# Metabolites identified in horse blood plasma by negative-mode reverse-phase LC-MS in horses exposed on pasture to sycamore maple toxins

Blood plasma was collected from horses that had grazed pastures where they took in hypoglycin A (HGA), a toxin from sycamore maple seeds and seedlings. Some of these horses developed atypical myopathy, a severe breakdown of muscle, while others on the same pasture stayed healthy. The toxin is converted to a metabolite that blocks enzymes of mitochondrial fatty acid oxidation and branched-chain amino acid breakdown. This list gives the compounds that were confirmed against reference standards in negative ionization mode, with affected and healthy horses taken together.

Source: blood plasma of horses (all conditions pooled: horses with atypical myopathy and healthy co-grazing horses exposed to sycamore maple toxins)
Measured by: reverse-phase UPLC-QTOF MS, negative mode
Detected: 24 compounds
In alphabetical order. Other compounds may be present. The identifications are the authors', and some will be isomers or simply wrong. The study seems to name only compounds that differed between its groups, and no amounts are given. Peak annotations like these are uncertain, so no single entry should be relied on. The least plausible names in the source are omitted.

10-Hydroxydecanoic acid; 12-Hydroxydodecanoic acid; Allantoin; Caprylic acid; Carnosine; Cinnamic acid; Creatine; Docosahexaenoic acid; EPA; Heptadecanoic acid; Hippuric acid; Ketoleucine; Lauric acid; Leucine; Linoleic acid; Methionine; Mevalonic acid; Myristic acid.
Oleic acid; Palmitoleic acid; Sebacic acid; Stearic acid; Suberic acid; Taurine.

Free fatty acids make up much of the list, from medium-chain caprylic and lauric acids to long-chain stearic, oleic and linoleic acids and the omega-3 fatty acids EPA and DHA. Hydroxylated and dicarboxylic fatty acids (suberic, sebacic) are also present, as are leucine and its keto acid, and hippuric acid, a product of gut microbial metabolism of plant phenolics that is prominent in herbivores. The horses include both sick and healthy animals, so the list does not show which compounds belong to the disease.